CAR 5:0

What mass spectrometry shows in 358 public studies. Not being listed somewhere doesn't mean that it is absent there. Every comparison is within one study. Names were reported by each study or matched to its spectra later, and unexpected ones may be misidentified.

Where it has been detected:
blood serum (Homo sapiens) [34 studies]
blood plasma (Homo sapiens) [33 studies]
blood serum (Mus musculus) [28 studies]
liver (Mus musculus) [21 studies]
feces (Mus musculus) [17 studies]
feces (Homo sapiens) [13 studies]
urine (Homo sapiens) [9 studies]
blood plasma (Mus musculus) [8 studies]
blood (Homo sapiens) [7 studies]
brain (Mus musculus) [7 studies]
blood serum (Rattus norvegicus) [7 studies]
heart (Mus musculus) [5 studies]
liver (Rattus norvegicus) [4 studies]
breast milk (Homo sapiens) [3 studies]
red blood cells (Homo sapiens) [3 studies]
gastrocnemius muscle (Mus musculus) [3 studies]
blood plasma (Rattus norvegicus) [3 studies]
blood serum (Sus scrofa) [3 studies]
cecal contents (Gallus gallus) [2 studies]
blood serum (Gallus gallus) [2 studies]
HCT116 cells (Homo sapiens) [2 studies]
HEK293 cells (Homo sapiens) [2 studies]
liver (Homo sapiens) [2 studies]
saliva (Homo sapiens) [2 studies]
MDA-MB-231 cells (Homo sapiens) [2 studies]
A549 cells (Homo sapiens) [2 studies]
tear fluid (Homo sapiens) [2 studies]
synovial fluid (Homo sapiens) [2 studies]
intestinal contents (Larimichthys crocea) [2 studies]
blood plasma (Macaca mulatta with Plasmodium knowlesi) [2 studies]
skin (Mus musculus) [2 studies]
tumor-associated macrophages (Mus musculus) [2 studies]
heart left ventricle (Mus musculus) [2 studies]
colon (Mus musculus) [2 studies]
skeletal muscle (Mus musculus) [2 studies]
cerebral cortex (Mus musculus) [2 studies]
quadriceps muscle (Mus musculus) [2 studies]
longissimus dorsi muscle (Ovis aries) [2 studies]
esophagus (Rattus norvegicus) [2 studies]
biceps femoris muscle (Sus scrofa) [2 studies]
salivary gland (Aedes aegypti) [1 study]
coelomic fluid (Azumapecten farreri) [1 study]
liver (Bos grunniens) [1 study]
jejunum (Bos grunniens) [1 study]
jejunum (Bos grunniens with Escherichia coli) [1 study]
jejunum (Bos grunniens with Escherichia coli with Pediococcus pentosaceus) [1 study]
liver (Bos taurus) [1 study]
rumen epithelium (Bos taurus) [1 study]
blood serum (Bos taurus) [1 study]
blood plasma (Bos taurus) [1 study]
milk (Bos taurus) [1 study]
milk (Bubalus bubalis) [1 study]
whole organism (Caenorhabditis elegans) [1 study]
young adult (Caenorhabditis elegans) [1 study]
ovary (Canis lupus familiaris) [1 study]
blood serum (Canis lupus familiaris) [1 study]
blood plasma (Canis lupus familiaris) [1 study]
semen (Capra hircus) [1 study]
skeletal muscle (Capra hircus) [1 study]
rumen fluid (Capra hircus) [1 study]
blood serum (Capra hircus) [1 study]
sperm (Crassostrea gigas) [1 study]
oocytes (Crassostrea gigas) [1 study]
CHO cells (Cricetulus griseus) [1 study]
hindgut (Cyprinus carpio) [1 study]
hindgut (Cyprinus carpio with Aeromonas hydrophila) [1 study]
intestinal contents (Cyprinus carpio) [1 study]
synthetic cloud water microcosm (Dioszegia hungarica with Pseudomonas syringae with Pseudomonas graminis with Rhodococcus qingshengii) [1 study]
milk (Equus asinus) [1 study]
milk (Equus caballus) [1 study]
hepatopancreas (Eriocheir sinensis) [1 study]
blood serum (Felis catus) [1 study]
feces (Felis catus) [1 study]
blood plasma (Gallus gallus) [1 study]
blood plasma (Gallus gallus with Mycoplasma synoviae) [1 study]
subcutaneous adipose tissue (Gallus gallus domesticus) [1 study]
SiHa cells (Homo sapiens) [1 study]
nasal cavity (Homo sapiens) [1 study]
heart (Homo sapiens) [1 study]
HONE-1 cells (Homo sapiens) [1 study]
myometrium (Homo sapiens) [1 study]
HAP1 cells (Homo sapiens) [1 study]
colorectal tumor (Homo sapiens) [1 study]
nasal lavage fluid (Homo sapiens) [1 study]
bronchoalveolar lavage fluid (Homo sapiens with Mycoplasma pneumoniae) [1 study]
iPSC-derived neural cells (Homo sapiens) [1 study]
H1792 cells (Homo sapiens) [1 study]
colostrum (Homo sapiens) [1 study]
stomach (Homo sapiens) [1 study]
diabetic foot ulcer (Homo sapiens with Staphylococcus aureus) [1 study]
THLE-2 cells (Homo sapiens) [1 study]
left atrial appendage (Homo sapiens) [1 study]
monocytes (Homo sapiens) [1 study]
adipose tissue (Homo sapiens) [1 study]
N/TERT-1 cells (Homo sapiens) [1 study]
A549 cells (Homo sapiens with Alphainfluenzavirus influenzae) [1 study]
glioma cells (Homo sapiens) [1 study]
kidney (Homo sapiens) [1 study]
vitreous humor (Homo sapiens) [1 study]
biliary organoids (Homo sapiens) [1 study]
podocytes (Homo sapiens) [1 study]
gastric cancer cell lines (Homo sapiens) [1 study]
A2780/DDP cells (Homo sapiens) [1 study]
breast (Homo sapiens) [1 study]
bronchial epithelial lining fluid (Homo sapiens) [1 study]
sputum (Homo sapiens) [1 study]
Ramos cells (Homo sapiens) [1 study]
colorectal cancer organoids (Homo sapiens) [1 study]
dried blood spot (Homo sapiens) [1 study]
PC-3M cells (Homo sapiens) [1 study]
skin (Homo sapiens) [1 study]
patient-derived xenograft tumor (Homo sapiens with Mus musculus) [1 study]
breast tumor (Homo sapiens) [1 study]
uterine fluid (Homo sapiens) [1 study]
meningioma (Homo sapiens) [1 study]
semen (Homo sapiens) [1 study]
MCF-7 cells (Homo sapiens) [1 study]
pancreatic islets (Homo sapiens) [1 study]
skeletal muscle (Homo sapiens) [1 study]
esophageal squamous cell carcinoma cells (Homo sapiens) [1 study]
glioblastoma xenograft (Homo sapiens with Mus musculus) [1 study]
regulatory T cells (Homo sapiens) [1 study]
colorectum (Homo sapiens) [1 study]
786-O cells (Homo sapiens) [1 study]
PANC-1 cells (Homo sapiens) [1 study]
SW1990 cells (Homo sapiens) [1 study]
pancreas (Homo sapiens) [1 study]
Panc 10.05 cells (Homo sapiens) [1 study]
HepG2 cells (Homo sapiens) [1 study]
ISE6 cells (Ixodes scapularis) [1 study]
ISE6 cells (Ixodes scapularis with Anaplasma phagocytophilum) [1 study]
ISE6 cells (Ixodes scapularis with Borrelia burgdorferi) [1 study]
ISE6 cells (Ixodes scapularis with Rickettsia buchneri) [1 study]
forewing (Lycorma delicatula) [1 study]
anterior insular cortex (Macaca fascicularis) [1 study]
parietal cortex (Macaca fascicularis) [1 study]
primary visual cortex (Macaca fascicularis) [1 study]
colon (Macaca fascicularis) [1 study]
blood plasma (Macaca fascicularis with Plasmodium knowlesi) [1 study]
bone marrow plasma (Macaca fascicularis with Plasmodium knowlesi) [1 study]
blood plasma (Macaca mulatta with Plasmodium coatneyi) [1 study]
bone marrow plasma (Macaca mulatta with Plasmodium knowlesi) [1 study]
urine (Macaca mulatta with Plasmodium knowlesi) [1 study]
hepatopancreas (Macrobrachium rosenbergii) [1 study]
hippocampus (Mus musculus) [1 study]
lung (Mus musculus with Aspergillus fumigatus) [1 study]
brown adipocytes (Mus musculus) [1 study]
sperm (Mus musculus) [1 study]
testis (Mus musculus) [1 study]
C2C12 cells (Mus musculus) [1 study]
oral squamous cell carcinoma (Mus musculus) [1 study]
hepatocellular carcinoma (Mus musculus) [1 study]
RAW264.7 cells (Mus musculus) [1 study]
BV-2 cells (Mus musculus) [1 study]
feces (Mus musculus with Limosilactobacillus fermentum) [1 study]
spleen B cells (Mus musculus) [1 study]
4T1 tumor (Mus musculus) [1 study]
MSIE cells (Mus musculus) [1 study]
feces (Mus musculus with Saccharomyces boulardii) [1 study]
liver tumor (Mus musculus) [1 study]
colorectal tumor (Mus musculus) [1 study]
subcutaneous adipose tissue (Mus musculus) [1 study]
lung (Mus musculus) [1 study]
colonic contents (Mus musculus) [1 study]
cecal content (Mus musculus) [1 study]
gut contents (Mus musculus) [1 study]
intestinal contents (Mus musculus) [1 study]
intestinal contents (Mus musculus with Escherichia coli) [1 study]
stomach (Mus musculus) [1 study]
kidney (Mus musculus) [1 study]
heart ventricle (Mus musculus) [1 study]
lens (Mus musculus) [1 study]
lens fiber cells (Mus musculus) [1 study]
epididymal white adipose tissue (Mus musculus) [1 study]
visceral white adipose tissue (Mus musculus) [1 study]
prostate (Mus musculus) [1 study]
placenta (Mus musculus) [1 study]
fetal serum (Mus musculus) [1 study]
entorhinal cortex (Mus musculus) [1 study]
primary visual cortex (Mus musculus) [1 study]
striatum (Mus musculus) [1 study]
articular cartilage (Mus musculus) [1 study]
bone marrow monocytes (Mus musculus) [1 study]
blood plasma (Ovis aries) [1 study]
colonic contents (Ovis aries) [1 study]
feces (Ovis aries) [1 study]
milk (Ovis aries) [1 study]
brain (Rattus norvegicus) [1 study]
colon (Rattus norvegicus) [1 study]
cecal contents (Rattus norvegicus) [1 study]
INS-1 cells (Rattus norvegicus) [1 study]
feces (Rhinolophus ferrumequinum) [1 study]
cultured cells (Skeletonema marinoi) [1 study]
oocytes (Sus scrofa) [1 study]
feces (Sus scrofa) [1 study]
blood plasma (Sus scrofa) [1 study]
cervix (Sus scrofa) [1 study]
endometrium (Sus scrofa) [1 study]
colon contents (Sus scrofa) [1 study]
backfat (Sus scrofa) [1 study]
jejunum (Sus scrofa) [1 study]
longissimus dorsi muscle (Sus scrofa) [1 study]
heart (Sus scrofa) [1 study]
milk (Sus scrofa) [1 study]
liver (Sus scrofa) [1 study]
ileum (Sus scrofa) [1 study]
pupa (Telenomus remus) [1 study]
supragingival dental plaque (microbial community with Homo sapiens) [1 study]

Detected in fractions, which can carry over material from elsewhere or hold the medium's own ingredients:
urine, extracellular vesicles (Homo sapiens) [1 study]
glioblastoma stem cells, culture medium (Homo sapiens) [1 study]
glioblastoma stem cells, culture medium (Homo sapiens with Rattus norvegicus) [1 study]
adipocytes, culture medium (Homo sapiens) [1 study]
HepG2 cells, culture medium (Homo sapiens) [1 study]
HCE-T cells, culture medium (Homo sapiens) [1 study]
red blood cells, erythrocytes (Homo sapiens) [1 study]
bone marrow, blood plasma (Macaca mulatta with Plasmodium knowlesi) [1 study]
brain organoids, culture medium (Rattus norvegicus) [1 study]

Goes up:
blood plasma of adult humans | steroid-induced ONFH stage I/II vs healthy controls | 1.9× (n=10)
blood plasma of adult humans | steroid-induced ONFH stage III/IV vs healthy controls | 2.2× (n=19)
blood plasma of adult humans | traumatic ONFH stage I/II vs healthy controls | 1.9× (n=13)
blood plasma of adult humans | traumatic ONFH stage III/IV vs healthy controls | 2.2× (n=32)
blood serum of male mice on a 60% high-fat diet | ApcMin/+ vs wild type, both on a high-fat diet | 4.2× (n=6)
human blood serum | acute phase vs recovery phase of severe COVID-19 | 1.6× (n=33)
blood serum of adults | end-stage renal disease vs healthy | 8.6× (n=68)
brain tissue (cortex, hippocampus and thalamus) of male C57BL/6J mice | stroke ipsilateral vs sham, 2 weeks | 2× (n=6)
colorectal tumours of AOM/DSS-treated female C57BL/6J mice | Peptostreptococcus stomatis vs no bacterial intervention | 1.6× (n=3)
colorectal tumours of AOM/DSS-treated female C57BL/6J mice | Faecalibacterium prausnitzii plus Peptostreptococcus stomatis vs no bacterial intervention | 1.8× (n=3)
cells of Skeletonema marinoi RCC 75 cultures | 50 PSU vs 35 PSU salinity (24 h) | 2.3× (n=5)
feces of mice | pseudorabies virus infection (2 dpi) vs uninfected | 9× (n=4)
feces of mice | antibiotic treatment vs none, both PRV-infected (2 dpi) | 11× (n=4)
feces of adult C57BL/6J mice | DSS-induced colitis vs untreated control | 5.8× (n=8)
feces of mice | high-fat diet vs control diet | 7.7× (n=3)
human feces | inflammatory bowel disease vs healthy controls | 7.5× (n=43)
heart ventricle tissue of mice | high-fat diet vs chow, wild type at 4 months | 1.8× (n=10)
heart ventricle tissue of mice | high-fat diet vs chow, ob/ob at 10 months | 2.1× (n=10)
lenses of wild-type C57BL/6J mice | postnatal day 3 vs embryonic day 18 | 2.2× (n=4)
right hepatic lobe of mice | low-dose etomidate vs control | 2.4× (n=5)

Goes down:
human A549 lung adenocarcinoma cells | influenza A H1N1 (WSN) infection vs mock | 1.5× (n=6)
knee articular cartilage of wild-type male mice | 18-month-old vs 2-month-old | 7.1× (n=6)
EDTA blood plasma of adults | acute GvHD onset vs no GvHD, both after allogeneic stem cell transplant | 7.4× (n=12)
EDTA blood plasma of adults | transplant recipients at acute GvHD onset vs healthy sibling donors | 9.2× (n=12)
human EDTA blood plasma from adults in HLA-identical sibling stem cell transplant pairs | transplant recipients without GVHD (day 90) vs healthy sibling donors | 1.6× (n=30)
human EDTA blood plasma from adults in HLA-identical sibling stem cell transplant pairs | transplant recipients at acute GVHD onset vs healthy sibling donors | 2.5× (n=26)
blood serum of male mice on a 60% high-fat diet | berberine 100 mg/kg (10 weeks) vs water, ApcMin/+ on a high-fat diet | 2.2× (n=6)
serum of Sprague-Dawley rats | oxymatrine 160 mg/kg (8 weeks) vs untreated, both on high-fat diet | 2.5× (n=6)
mid-brain segment including basal ganglia of C57BL/6 mice | postnatal day 56 vs postnatal day 21, vehicle-treated | 1.6× (n=6)
myotubes differentiated in culture from mouse C2C12 myoblasts | 200 µM resveratrol (4 h) vs untreated | 3× (n=3)
caecal contents of juvenile BALB/c mice | LPS+OVA airway inflammation vs PBS control, females | 4.4× (n=5)
hearts of 15-week-old male FVB mice | ErbB2 knock-in plus ERRα knockout vs wild type | 1.7× (n=8)
left ventricular myocardium of male C57BL/6J mice | myocardial ischemia-reperfusion (infarct border zone) vs sham | 1.6× (n=8)
culture medium of human HepG2 cells | 72 h vs 0 h of medium conditioning by cells | 2.3× (n=3, technical repeats)
surgically resected human kidney tissue from clear cell renal cell carcinoma patients | ccRCC tumour vs adjacent normal kidney | 3× (n=11)
human OVCAR-8 ovarian carcinoma cells | MMD knockout vs non-targeting control | 2.1× (n=3)
xenografts in Swiss nude mice of an IACS-010759-resistant patient-derived ER+ breast cancer bone metastasis model | IACS-010759 vs untreated, IACS-resistant PDX | 1.8× (n=6)
human Ramos Burkitt lymphoma cells | oligomycin (1 µM overnight) vs untreated, wild type | 2.6× (n=4)
human SiHa cervical cancer cells | Lactobacillus crispatus transwell co-culture (48 h) vs no bacteria | 2.9× (n=8)
human SW1990 pancreatic cancer cells | JTC801 (3.5 µM, 12 h) vs untreated | 2.7× (n=6)

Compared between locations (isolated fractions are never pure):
cerebral cortex of adult crab-eating macaques | anterior insular cortex vs parietal cortex | 1.9× lower (n=5)